Title: Ethanolamine plasmalogens in PEX3-knockout versus control human MRC-5 fibroblasts infected with cytomegalovirus

MRC-5 lung fibroblasts lacking PEX3, a factor required to assemble peroxisomes, were compared with cells carrying a non-targeting guide. Both were infected with human cytomegalovirus strain AD169 and harvested five days later. Plasmalogens are ether phospholipids whose synthesis starts in peroxisomes, and HCMV infection is thought to boost peroxisome biogenesis. A targeted LC-MS/MS panel measured ethanolamine plasmalogen species.

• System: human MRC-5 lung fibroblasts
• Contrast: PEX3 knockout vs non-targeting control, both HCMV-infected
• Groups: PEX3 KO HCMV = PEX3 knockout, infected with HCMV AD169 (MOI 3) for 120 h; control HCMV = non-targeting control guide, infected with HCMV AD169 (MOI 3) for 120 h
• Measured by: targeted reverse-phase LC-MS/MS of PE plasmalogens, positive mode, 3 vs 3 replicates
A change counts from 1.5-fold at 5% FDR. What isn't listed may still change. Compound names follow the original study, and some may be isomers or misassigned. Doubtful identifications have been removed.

Of 10 compounds compared, none was higher and 10 lower in “PEX3 KO HCMV” than in “control HCMV”.

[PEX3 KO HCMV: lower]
compound	fold	replicates_agreeing
PE P-18:0/18:1	2.5×	3/3
PE P-18:1/18:1	2.4×	3/3
PE P-18:0/22:6	2.3×	3/3
PE P-18:0/20:4	2.3×	3/3
PE P-16:0/18:1	2.1×	3/3
PE P-18:0/22:5	2.1×	3/3
PE P-16:0/22:6	2×	3/3
PE P-16:0/20:4	1.8×	3/3
PE P-18:1/20:4	1.7×	3/3
PE P-18:0/22:4	1.7×	3/3

All ten plasmalogen species are lower in the infected knockout cells, by about 1.7- to 2.5-fold, and the 18:0/18:1 and 18:1/18:1 species show the largest drops. Residual plasmalogens are still detected.